Polar metabolites in Lotus japonicus shoots after gradual acclimation to 50 mM NaCl versus no salt

Lotus japonicus plants were grown in soil for 28 days. From day 8, one group was watered with nutrient solution containing 50 mM NaCl, a sublethal dose, and controls received no salt. Whole shoots were collected in the middle of the light period, and their polar extracts were profiled by GC-MS.

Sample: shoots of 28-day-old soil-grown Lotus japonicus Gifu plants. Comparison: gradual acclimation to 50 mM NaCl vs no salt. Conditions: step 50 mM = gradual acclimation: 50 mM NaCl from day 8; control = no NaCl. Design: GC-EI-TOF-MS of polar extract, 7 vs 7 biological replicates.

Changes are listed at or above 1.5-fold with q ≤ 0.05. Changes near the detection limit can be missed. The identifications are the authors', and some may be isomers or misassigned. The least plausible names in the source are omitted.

Of 57 compounds tested, 9 were higher and 9 lower in “step 50 mM” than in “control”.

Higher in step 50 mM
* Serine — 5.7×, 7/7 agree
* Aspartic acid — 3.2×, 7/7 agree
* 4-O-Methyl-myo-inositol — 2.8×, 7/7 agree
* Pipecolic acid — 2.6×, 7/7 agree
* Threonine — 2.1×, 7/7 agree
* Asparagine — 1.9×, 6/7 agree
* Proline — 1.7×, 7/7 agree
* Benzoic acid — 1.5×, 7/7 agree
* myo-Inositol — 1.5×, 7/7 agree

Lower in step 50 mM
* Phosphate — 6.1×, 7/7 agree
* Malonic acid — 5.8×, 7/7 agree
* Malic acid — 4.8×, 7/7 agree
* Citric acid — 3.1×, 7/7 agree
* 4-Hydroxycinnamic acid — 2.8×, 7/7 agree
* Succinic acid — 2.4×, 7/7 agree
* Fumaric acid — 2.3×, 7/7 agree
* Glucose 6-phosphate — 1.8×, 7/7 agree
* Shikimic acid — 1.6×, 5/5 agree

Serine, aspartic acid, threonine and asparagine rise, along with the legume cyclitol 4-O-methyl-myo-inositol (ononitol) and pipecolic acid, a product of lysine breakdown. On the other side, phosphate, malonic acid and the TCA-cycle acids malate, citrate, succinate and fumarate all fall.